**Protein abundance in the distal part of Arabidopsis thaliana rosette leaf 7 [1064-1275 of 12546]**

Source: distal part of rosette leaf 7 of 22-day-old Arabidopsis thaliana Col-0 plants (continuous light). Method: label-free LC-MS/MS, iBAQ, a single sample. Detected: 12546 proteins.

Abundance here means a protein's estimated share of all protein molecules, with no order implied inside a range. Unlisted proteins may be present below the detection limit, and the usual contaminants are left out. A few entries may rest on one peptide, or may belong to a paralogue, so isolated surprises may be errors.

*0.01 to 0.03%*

| Symbol | Protein name |
| --- | --- |
| ABCI7 | Protein ABCI7, chloroplastic |
| ACCT2 | Acetyl-CoA acetyltransferase 2 |
| ACS | Acetyl-coenzyme A synthetase, chloroplastic/glyoxysomal |
| AIM1 | Peroxisomal fatty acid beta-oxidation multifunctional protein AIM1 |
| ALATS | Alanine--tRNA ligase |
| ALDH12A1 | Delta-1-pyrroline-5-carboxylate dehydrogenase 12A1, mitochondrial |
| AOC4 | Allene oxide cyclase 4, chloroplastic |
| APS2 | ATP sulfurylase 2 |
| APT1 | Adenine phosphoribosyltransferase 1, chloroplastic |
| APT3 | Adenine phosphoribosyltransferase 3 |
| ASE2 | Amidophosphoribosyltransferase 2, chloroplastic |
| ASP3 | Aspartate aminotransferase 3, chloroplastic |
| At1g01800 | NAD(P)-binding Rossmann-fold superfamily protein |
| AT1G03230 |  |
| At1g12230 | transaldolase |
| At1g17220 | Translation initiation factor IF-2, chloroplastic |
| At1g18070 | T10F20.8 protein |
| At1g19130 | RmlC-like jelly roll fold protein |
| At1g20050 | Probable 3-beta-hydroxysteroid-Delta(8),Delta(7)-isomerase |
| At1g21440 | At1g21440 |
| At1g41830 | AT1G41830 protein |
| At1g51650 | ATP synthase subunit epsilon, mitochondrial |
| At1g52360 | Coatomer subunit beta'-2 |
| AT1G56050 |  |
| At1g56580 | (thale cress) hypothetical protein |
| At1g62780 | Dimethylallyl, adenosine tRNA methylthiotransferase |
| AT1G70770 |  |
| At1g73230 | Nascent polypeptide-associated complex subunit beta |
| At1g77710 | Ubiquitin-fold modifier 1 |
| At2g04520 | Eukaryotic translation initiation factor 4C |
| At2g05830 | Methylthioribose-1-phosphate isomerase |
| At2g22230 | 3-hydroxyacyl-[acyl-carrier-protein] dehydratase |
| At2g35810 | Ureidoglycolate hydrolase |
| At2g40660 | Nucleic acid-binding, OB-fold-like protein |
| At2g44050 | 6,7-dimethyl-8-ribityllumazine synthase, chloroplastic |
| At2g44210 | At2g44210/F4I1.2 |
| At2g44640 | Expressed protein |
| At3g03100 | Probable NADH dehydrogenase [ubiquinone] 1 alpha subcomplex subunit 12 |
| At3g07230 | Wound-induced basic protein |
| At3g12800 | Peroxisomal 2,4-dienoyl-CoA reductase [(3E)-enoyl-CoA-producing] |
| At3g17940 | Aldose 1-epimerase |
| At3g20790 | NAD(P)-binding Rossmann-fold superfamily protein |
| At3g22845 | Transmembrane emp24 domain-containing protein p24beta3 |
| At3g23300 | Probable methyltransferase PMT1 |
| AT3G23700 |  |
| At3g59780 | Rhodanese/Cell cycle control phosphatase superfamily protein |
| At4g17470 | Alpha/beta-Hydrolases superfamily protein |
| At4g22670 | FAM10 family protein At4g22670 |
| At4g27700 | Rhodanese-like domain-containing protein 14, chloroplastic |
| At4g28440 | Uncharacterized protein At4g28440 |
| At4g29120 | Probable 3-hydroxyisobutyrate dehydrogenase-like 1, mitochondrial |
| At4g29670 | Thioredoxin-like 2-2, chloroplastic |
| At4g32590 | 2Fe-2S ferredoxin-type domain-containing protein |
| At5g08650 | Translation factor GUF1 homolog, chloroplastic |
| At5g09550 | Guanosine nucleotide diphosphate dissociation inhibitor At5g09550 |
| At5g10920 | Argininosuccinate lyase, chloroplastic |
| At5g11770 | NADH dehydrogenase [ubiquinone] iron-sulfur protein 7, mitochondrial |
| At5g13030 | Selenoprotein O |
| AT5G14030 |  |
| At5g14120 | (thale cress) hypothetical protein |
| At5g16120 | Serine aminopeptidase S33 domain-containing protein |
| AT5G16660 |  |
| At5g20060 | Alpha/beta-Hydrolases superfamily protein |
| At5g38980 | At5g38980 |
| At5g42100 | Glucan endo-1,3-beta-glucosidase 10 |
| At5g42765 | Uncharacterized protein |
| At5g44720 | (thale cress) hypothetical protein |
| At5g47890 | NADH dehydrogenase [ubiquinone] 1 alpha subcomplex subunit 2 |
| At5g52970 | Thylakoid lumenal 15.0 kDa protein 2, chloroplastic |
| At5g56260 | Putative 4-hydroxy-4-methyl-2-oxoglutarate aldolase 3 |
| AT5G56350 |  |
| At5g57040 | VOC domain-containing protein |
| ATHX | Thioredoxin X, chloroplastic |
| ATP1 | Probable pterin-4-alpha-carbinolamine dehydratase, chloroplastic |
| ATSEH |  |
| BCCP1 | Biotin carboxyl carrier protein of acetyl-CoA carboxylase 1, chloroplastic |
| BOLA4 | Protein BOLA4, chloroplastic/mitochondrial |
| CAO | Signal recognition particle 43 kDa protein, chloroplastic |
| CCT5 | T-complex protein 1 subunit epsilon |
| CCT6B | T-complex protein 1 subunit zeta 2 |
| CLPR4 | ATP-dependent Clp protease proteolytic subunit-related protein 4, chloroplastic |
| CLPT1 | ATP-dependent Clp protease ATP-binding subunit CLPT1, chloroplastic |
| CPK3 | Calcium-dependent protein kinase 3 |
| CPN60B2 | Chaperonin 60 subunit beta 2, chloroplastic |
| CYP19-3 | Peptidyl-prolyl cis-trans isomerase CYP19-3 |
| CYP83B1 | Cytochrome P450 83B1 |
| CYTB5-C | Cytochrome B5 isoform C |
| CYTC-1 | Cytochrome c-1 |
| DCD | Bifunctional D-cysteine desulfhydrase/1-aminocyclopropane-1-carboxylate deaminase, mitochondrial |
| DHQS | 3-dehydroquinate synthase, chloroplastic |
| DIT2-1 | Dicarboxylate transporter 2.1, chloroplastic |
| DRP1A | Phragmoplastin DRP1A |
| DVR | Divinyl chlorophyllide a 8-vinyl-reductase, chloroplastic |
| EMB86 | Alanine--tRNA ligase, chloroplastic/mitochondrial |
| ERD10 | Dehydrin ERD10 |
| EXPA5 | Expansin-A5 |
| FAB2 | Stearoyl-[acyl-carrier-protein] 9-desaturase 7, chloroplastic |
| FAMT | Farnesoic acid carboxyl-O-methyltransferase |
| FAP1 | Fatty-acid-binding protein 1 |
| FAX3 | Protein FATTY ACID EXPORT 3, chloroplastic |
| FTRA2 | Ferredoxin-thioredoxin reductase subunit A2, chloroplastic |
| FUM1 | Fumarate hydratase 1, mitochondrial |
| GAL1 | Galactokinase |
| GASA1 | Gibberellin-regulated protein 1 |
| GATB | Glutamyl-tRNA(Gln) amidotransferase subunit B, chloroplastic/mitochondrial |
| GC1 | Epimerase family protein SDR39U1 homolog, chloroplastic |
| GLN1-1 | Glutamine synthetase cytosolic isozyme 1-1 |
| GLP4 | Germin-like protein subfamily 2 member 1 |
| GLT1 | Glutamate synthase 1 [NADH], chloroplastic |
| GPX6 | Probable phospholipid hydroperoxide glutathione peroxidase 6, mitochondrial |
| GSTL2 | Glutathione S-transferase L2, chloroplastic |
| GWD1 | Alpha-glucan water dikinase 1, chloroplastic |
| HISN8 | Histidinol dehydrogenase, chloroplastic |
| HSP70-10 | Heat shock 70 kDa protein 10, mitochondrial |
| HSP70-17 | Heat shock 70 kDa protein 17 |
| HSP70-9 | Heat shock 70 kDa protein 9, mitochondrial |
| IAR4 | Pyruvate dehydrogenase E1 component subunit alpha-2, mitochondrial |
| IMPA1 | Importin subunit alpha-1 |
| IMPA2 | Importin subunit alpha-2 |
| IMPL1 | Phosphatase IMPL1, chloroplastic |
| ISPD | 2-C-methyl-D-erythritol 4-phosphate cytidylyltransferase, chloroplastic |
| JAL16 | Jacalin-related lectin 16 |
| KAT5 | 3-ketoacyl-CoA thiolase 5, peroxisomal |
| LEC | Lectin-like protein LEC |
| LIL3.2 | Light-harvesting complex-like protein 3 isotype 2, chloroplastic |
| LTD | Protein LHCP TRANSLOCATION DEFECT |
| MPK3 | Mitogen-activated protein kinase 3 |
| MRSA2 | Peptide methionine sulfoxide reductase A2 |
| MUR1 | GDP-mannose 4,6 dehydratase 2 |
| NAD-ME2 | NAD-dependent malic enzyme 2, mitochondrial |
| NAD7 | NADH dehydrogenase [ubiquinone] iron-sulfur protein 2 |
| ndhM | NAD(P)H-quinone oxidoreductase subunit M, chloroplastic |
| NHL3 | NDR1/HIN1-like protein 3 |
| NLP3 | Omega-amidase, chloroplastic |
| NTF2A | Nuclear transport factor 2A |
| OEP24B | Outer envelope pore protein 24B, chloroplastic |
| OHP2 | Light-harvesting complex-like protein OHP2, chloroplastic |
| OPR3 | 12-oxophytodienoate reductase 3 |
| PAB8 | Polyadenylate-binding protein 8 |
| PAP13 | Probable plastid-lipid-associated protein 13, chloroplastic |
| PAP4 | Probable plastid-lipid-associated protein 4, chloroplastic |
| PAT1 | Anthranilate phosphoribosyltransferase, chloroplastic |
| PDCB1 | PLASMODESMATA CALLOSE-BINDING PROTEIN 1 |
| PDIL1-2 | Protein disulfide isomerase-like 1-2 |
| PEX11D | Peroxisomal membrane protein 11D |
| PGI1 | Glucose-6-phosphate isomerase 1, chloroplastic |
| PHB3 | Prohibitin-3, mitochondrial |
| PHOS34 | Universal stress protein PHOS34 |
| PIN1 | Peptidyl-prolyl cis-trans isomerase Pin1 |
| PIP2-6 | Probable aquaporin PIP2-6 |
| PLGG1 | Plastidal glycolate/glycerate translocator 1, chloroplastic |
| PNP1 | Polyribonucleotide nucleotidyltransferase 1, chloroplastic |
| POP2 | Gamma-aminobutyrate transaminase POP2, mitochondrial |
| PPC1 | Phosphoenolpyruvate carboxylase 1 |
| PPD3 | PsbP domain-containing protein 3, chloroplastic |
| PPD6 | PsbP domain-containing protein 6, chloroplastic |
| PSBR | Photosystem II 10 kDa polypeptide, chloroplastic |
| PUMP1 | Mitochondrial uncoupling protein 1 |
| QCR7-1 | Cytochrome b-c1 complex subunit 7-1, mitochondrial |
| RABD2B | Ras-related protein RABD2b |
| RAD23C | Ubiquitin receptor RAD23c |
| RAD23D | Ubiquitin receptor RAD23d |
| RAF1.2 | Rubisco accumulation factor 1.2, chloroplastic |
| RBG2 | Glycine-rich RNA-binding protein 2, mitochondrial |
| RBP45C | Polyadenylate-binding protein RBP45C |
| REC2 | Protein REDUCED CHLOROPLAST COVERAGE 2 |
| RH38 | DEAD-box ATP-dependent RNA helicase 38 |
| ROS1 | DNA glycosylase/AP lyase ROS1 |
| RPL14A | Large ribosomal subunit protein eL14z |
| RPL17 | Large ribosomal subunit protein bL17c |
| RPL28 | Large ribosomal subunit protein bL28c |
| RPN10 | 26S proteasome non-ATPase regulatory subunit 4 homolog |
| RPN12A | 26S proteasome non-ATPase regulatory subunit 8 homolog A |
| RPN1A | 26S proteasome non-ATPase regulatory subunit 2 homolog A |
| RPN2 | Dolichyl-diphosphooligosaccharide--protein glycosyltransferase subunit 2 |
| RPS15D | Small ribosomal subunit protein uS19x |
| RPT4A | 26S proteasome regulatory subunit 10B homolog A |
| RPT5B | 26S proteasome regulatory subunit 6A homolog B |
| SBP1 | Selenium-binding protein 1 |
| SBT1.8 | Subtilisin-like protease SBT1.8 |
| SCPL8 | Serine carboxypeptidase-like 8 |
| SDH1-1 | Succinate dehydrogenase [ubiquinone] flavoprotein subunit 1, mitochondrial |
| SDH2-1 | Succinate dehydrogenase [ubiquinone] iron-sulfur subunit 1, mitochondrial |
| SHM3 | Serine hydroxymethyltransferase 3, chloroplastic |
| SMD1B | Small nuclear ribonucleoprotein SmD1b |
| SMD3B | Small nuclear ribonucleoprotein SmD3b |
| SOT16 | Cytosolic sulfotransferase 16 |
| SOX | Sulfite oxidase |
| SPDSYN2 | Spermidine synthase 2 |
| SSU2 | 3-isopropylmalate dehydratase small subunit 2 |
| STR1 | Thiosulfate/3-mercaptopyruvate sulfurtransferase 1, mitochondrial |
| SUMO1 | Small ubiquitin-related modifier 1 |
| SYNC1 | Asparagine--tRNA ligase, cytoplasmic 1 |
| TGG3 | Putative myrosinase 3 |
| THRRS | Threonine--tRNA ligase, mitochondrial 1 |
| TIF3A1 | Eukaryotic translation initiation factor 3 subunit A |
| TIF3C1 | Eukaryotic translation initiation factor 3 subunit C |
| TIF3E1 | Eukaryotic translation initiation factor 3 subunit E |
| TMN9 | Transmembrane 9 superfamily member 9 |
| UBA1 | Ubiquitin-activating enzyme E1 1 |
| UCR1-1 | Cytochrome b-c1 complex subunit Rieske-1, mitochondrial |
| UGT78D1 | Flavonol-3-O-rhamnosyltransferase |
| UP3 | Stress-response A/B barrel domain-containing protein UP3 |
| VHA-d2 | V-type proton ATPase subunit d2 |
| VHA-G1 | V-type proton ATPase subunit G1 |
| VIPP1 | Membrane-associated protein VIPP1, chloroplastic |
| VPS29 | Vacuolar protein sorting-associated protein 29 |
| XTH24 | Xyloglucan endotransglucosylase/hydrolase protein 24 |
| ycf3 | Photosystem I assembly protein Ycf3 |
| YCF37 |  |
| YCF54 | Protein YCF54, chloroplastic |
| ZDS1 | Zeta-carotene desaturase, chloroplastic/chromoplastic |